## Serum metabolites in antibiotic-treated versus untreated mice

Mice were treated with a broad-spectrum antibiotic cocktail to deplete the gut microbiota, and their serum was compared with that of untreated control mice. Such cocktails typically combine several drugs, and here they include metronidazole, an antibiotic against anaerobes that is taken up into the blood. The aim was to find out which host metabolites depend on the gut bacteria.

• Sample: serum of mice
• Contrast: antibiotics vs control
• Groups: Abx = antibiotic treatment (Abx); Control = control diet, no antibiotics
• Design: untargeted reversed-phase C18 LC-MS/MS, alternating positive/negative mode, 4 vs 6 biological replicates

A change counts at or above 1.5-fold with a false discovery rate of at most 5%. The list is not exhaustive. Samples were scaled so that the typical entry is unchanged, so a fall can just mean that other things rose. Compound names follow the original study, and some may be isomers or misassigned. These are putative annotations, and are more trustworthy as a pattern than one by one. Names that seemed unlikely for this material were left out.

Of 41 compounds tested, 2 were higher and 2 lower in “Abx” than in “Control”.

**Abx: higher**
• Metronidazole	1300x, 4/4 agree
• Hydroxymetronidazole	40x, 4/4 agree

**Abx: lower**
• Hippuric acid	16x, 4/4 agree
• CAR 3:0	1.5x, 4/4 agree

Metronidazole and its hepatic metabolite hydroxymetronidazole come directly from the administered drug. Hippuric acid is lower after antibiotic treatment. The host makes it by conjugating benzoate, which gut bacteria largely produce from dietary aromatic compounds, so its drop is consistent with depletion of the microbiota.